Metabolite changes in mouse RAW 264.7 macrophages after 6 hours of DMXAA stimulation

DMXAA is a mouse-specific agonist of STING, the adaptor that drives interferon and inflammatory responses to cytosolic DNA. RAW 264.7 mouse macrophage-like cells were exposed to 50 µM DMXAA for 6 hours and compared with unstimulated cells. Whole-cell extracts were profiled by untargeted HILIC LC-MS.

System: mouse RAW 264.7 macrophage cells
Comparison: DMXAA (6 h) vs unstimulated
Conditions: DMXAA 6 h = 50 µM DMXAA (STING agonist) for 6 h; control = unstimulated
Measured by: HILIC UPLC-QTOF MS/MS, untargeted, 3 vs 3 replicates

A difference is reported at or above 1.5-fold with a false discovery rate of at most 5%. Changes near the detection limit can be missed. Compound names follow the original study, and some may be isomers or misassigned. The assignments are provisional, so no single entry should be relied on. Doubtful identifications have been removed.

Of 79 compounds compared, 3 were higher and 3 lower in “DMXAA 6 h” than in “control”.

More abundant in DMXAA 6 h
Hypoxanthine: 3.2-fold, 3/3 agree, q=0.008; Adenylosuccinic acid: 2.6-fold, 3/3 agree, q=0.02; LPC O-16:0: 1.6-fold, 3/3 agree, q=0.005.

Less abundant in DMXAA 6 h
Carnitine: 2.4-fold, 3/3 agree, q=0.001; Glutathione disulfide: 1.9-fold, 3/3 agree, q=0.03; CMP: 1.6-fold, 3/3 agree, q=0.008.

Hypoxanthine and adenylosuccinic acid, both intermediates of purine metabolism, rise early after stimulation. Free carnitine and glutathione disulfide fall. The control cells appear not to have received the DMSO vehicle, so solvent effects cannot be fully excluded.